# Polar metabolites in Schizosaccharomyces pombe at 5.6 mM glucose versus 111 mM glucose

Fission yeast was grown in EMM2 minimal medium containing 0.1% (5.6 mM) glucose, one-twentieth of the standard amount and within the range of human blood sugar. It was compared with standard 2% (111 mM) glucose. Cells still divide normally at this concentration. Metabolites were measured by hydrophilic-interaction LC-MS and identified against standards.

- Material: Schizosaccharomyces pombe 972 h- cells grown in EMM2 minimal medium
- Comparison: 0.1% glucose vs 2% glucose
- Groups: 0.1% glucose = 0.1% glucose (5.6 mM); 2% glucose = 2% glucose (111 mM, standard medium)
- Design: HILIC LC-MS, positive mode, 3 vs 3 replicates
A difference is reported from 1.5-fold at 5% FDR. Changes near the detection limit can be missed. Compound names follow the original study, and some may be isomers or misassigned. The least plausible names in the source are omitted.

Of 24 compounds compared, 7 were higher and 5 lower in “0.1% glucose” than in “2% glucose”.

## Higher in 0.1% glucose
molecule,fold,replicates agreeing
Ergothioneine,13x,3/3
Methylguanosine,2.8x,3/3
Methyladenosine,2.4x,3/3
Ferrichrome,2.2x,3/3
Methylhistidine,2.1x,3/3
Dimethylhistidine,1.8x,3/3
Hercynine,1.5x,3/3

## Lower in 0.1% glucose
compound,fold,replicates agreeing
Acetyl-CoA,4.3x,3/3
Biotin,4.3x,3/3
Adenosine,3.6x,3/3
S-Adenosylhomocysteine,2.4x,3/3
AMP,1.6x,3/3

Ergothioneine already rises substantially, although cells still divide normally. Other changes are smaller, including increases in methylated nucleosides and histidine and three- to four-fold decreases in acetyl-CoA, biotin and adenosine.